== Succinyl-CoA ==

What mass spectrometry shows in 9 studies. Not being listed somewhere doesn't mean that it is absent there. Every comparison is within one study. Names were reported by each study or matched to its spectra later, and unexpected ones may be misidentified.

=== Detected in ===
  cultured cells (Escherichia coli) | 2 studies
  young adult (Caenorhabditis elegans) | 1 study
  cultured cells (Candida albicans) | 1 study
  H1792 cells (Homo sapiens) | 1 study
  small cell lung cancer cells (Homo sapiens) | 1 study
  bone marrow-derived dendritic cells (Mus musculus) | 1 study
  leaf (Solanum habrochaites) | 1 study
  glandular trichome (Solanum habrochaites) | 1 study
  leaf (Solanum lycopersicum) | 1 study
  glandular trichome (Solanum lycopersicum) | 1 study

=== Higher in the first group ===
  phage-resistant mutant WRP vs wild type, in enterotoxigenic Escherichia coli (ETEC) cells grown 18 h in LB medium: 2.1x (n=6)
  fumarate vs glucose as carbon source, in Escherichia coli K-12 cells grown in shake flasks: 5.4x (n=3)
  succinate vs glucose as carbon source, in Escherichia coli K-12 cells grown in shake flasks: 8.6x (n=3)
  42 °C vs 37 °C, both on glucose, in Escherichia coli K-12 cells grown in shake flasks: 1.9x (n=3)

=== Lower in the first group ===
  ATP16 deletion vs ATP16-complemented strain, in Candida albicans SC5314-derived cells grown in YNB + 2% glucose for 12 h: 4.6x (n=6)
  stationary phase (1 d) vs exponential phase, on glucose, in Escherichia coli K-12 cells grown in shake flasks: 16x (n=3)
  stationary phase (3 d) vs exponential phase, on glucose, in Escherichia coli K-12 cells grown in shake flasks: 11x (n=3)